Metabolites in the medium of human ECT1/E6E7 cervical cells co-cultured with Acinetobacter lwoffii for 18 hours (LC-MS, positive mode)

HPV16 E6/E7-immortalized human ectocervical epithelial cells (ECT1/E6E7) were co-cultured with Acinetobacter lwoffii, at 100 bacteria per cell, in DMEM with 10% fetal bovine serum and no antibiotics. After 18 hours the supernatant was collected and analysed by untargeted reverse-phase liquid chromatography–mass spectrometry.

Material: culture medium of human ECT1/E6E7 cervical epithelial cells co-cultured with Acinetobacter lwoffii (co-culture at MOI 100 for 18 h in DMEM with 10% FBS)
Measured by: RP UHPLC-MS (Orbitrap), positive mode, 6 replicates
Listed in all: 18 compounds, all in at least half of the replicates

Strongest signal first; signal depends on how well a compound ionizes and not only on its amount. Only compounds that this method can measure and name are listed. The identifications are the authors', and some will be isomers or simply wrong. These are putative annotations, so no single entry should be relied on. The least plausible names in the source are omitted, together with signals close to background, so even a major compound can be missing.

Betaine
Tryptophan
Valine
Lysine
Carnitine
Nicotinamide
Proline
Hypoxanthine
LPE 16:0
Histidine
LPC 16:0
Folic acid
Arginine
Spermidine
Pyridoxamine
Cyclo(Leu-Pro)
LPC 18:2
Thymine

Betaine and tryptophan make up most of the measured signal, followed by amino acids, carnitine and nicotinamide from the medium and serum. The diketopiperazine cyclo(Leu-Pro) is also detected.